Polar metabolites in the medial prefrontal cortex of wild-type mice (positive-mode LC-MS)

The medial prefrontal cortex was dissected from adult male wild-type C57BL/6J mice, frozen in liquid nitrogen and extracted with cold methanol. Extracts were surveyed by untargeted reverse-phase liquid chromatography–mass spectrometry in positive ion mode, which favours amino acids, nucleosides, amines and related polar compounds. These animals served as controls for mice lacking secretagogin, a calcium-binding protein of neuroendocrine and pancreatic islet cells.

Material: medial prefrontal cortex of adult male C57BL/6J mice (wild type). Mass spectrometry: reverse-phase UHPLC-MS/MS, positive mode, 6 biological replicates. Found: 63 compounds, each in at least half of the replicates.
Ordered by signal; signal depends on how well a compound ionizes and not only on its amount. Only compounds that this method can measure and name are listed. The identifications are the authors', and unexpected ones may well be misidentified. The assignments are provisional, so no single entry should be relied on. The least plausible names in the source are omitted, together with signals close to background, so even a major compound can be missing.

- Adenosine
- Glutathione
- Glutamic acid
- Glutamine
- Phenylalanine
- Isoleucine
- Carnitine
- Inosine
- Sphingosine
- Proline
- Valine
- Glutathione disulfide
- Tryptophan
- Arginine
- Uracil
- Tyrosine
- Xanthine
- Methionine sulfoxide
- gamma-Glu-Glu
- Spermidine
- N-Acetylaspartylglutamic acid
- Betaine
- 2-Aminoadipic acid
- Lysine
- Histidine
- Nicotinic acid
- Methionine
- Sphinganine
- Threonine
- Carnosine
- N6,N6,N6-Trimethyllysine
- Glu-Gln
- CMP
- Phosphoethanolamine
- Pipecolic acid
- Anserine
- CDP-choline
- S-Adenosylmethionine
- Leu-Pro
- Palmitoylethanolamide
- Spermine
- Asp-Glu
- 5'-Methylthioadenosine
- S-Adenosylhomocysteine
- 1-Methyladenosine
- gamma-Glu-Cys
- S1P
- N-Acetylarginine
- 1-Methylhistidine
- Corticosterone
- 5-Hydroxyindoleacetic acid
- Gly-Leu
- Pyridoxal 5'-phosphate
- GDP-mannose
- NAD+
- Thiamine monophosphate
- Riboflavin
- Creatine
- N-Acetylglutamine
- Kynurenine
- Ala-Leu
- Ala-Ile
- Ala-Tyr

Adenosine is the most intense signal; it forms rapidly from ATP breakdown once blood flow stops, so its level is sensitive to the time taken to freeze the tissue. Glutathione, glutamate and glutamine follow, and the neuronal dipeptide N-acetylaspartylglutamic acid is also detected.